== Metabolites detected by positive-mode LC-MS in human plasma from migraine patients with patent foramen ovale and controls ==

Fasting blood plasma was sampled from adults with migraine and a patent foramen ovale, arterial and venous in patients and venous only in healthy controls. A patent foramen ovale is a persistent opening between the atria through which venous blood can bypass the lungs. Metabolites were extracted with methanol and acetonitrile and analysed by reverse-phase liquid chromatography–tandem mass spectrometry in positive ion mode, with names reported for all samples together.

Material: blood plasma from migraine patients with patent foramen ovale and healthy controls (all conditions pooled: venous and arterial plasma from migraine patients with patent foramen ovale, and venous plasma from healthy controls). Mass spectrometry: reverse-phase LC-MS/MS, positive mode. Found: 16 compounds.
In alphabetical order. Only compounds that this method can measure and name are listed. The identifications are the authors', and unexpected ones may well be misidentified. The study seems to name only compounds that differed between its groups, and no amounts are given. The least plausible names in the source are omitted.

Caffeine
CAR 14:1
CAR 2:0
Glycocholic acid
Glycodeoxycholic acid
LPC 16:0
LPC 20:3
LPC O-16:0
LPE 16:0
LPE 18:0
LPE 20:4
PC 16:0_20:4
PC 16:0_22:6
PC 18:0_18:2
PC 18:0_20:4
PC 18:1_22:6

Phosphatidylcholines and lysophospholipids dominate, alongside acylcarnitines such as acetylcarnitine and the glycine-conjugated bile acids glycocholic and glycodeoxycholic acid. Caffeine reflects dietary intake. Without amounts the list is unranked.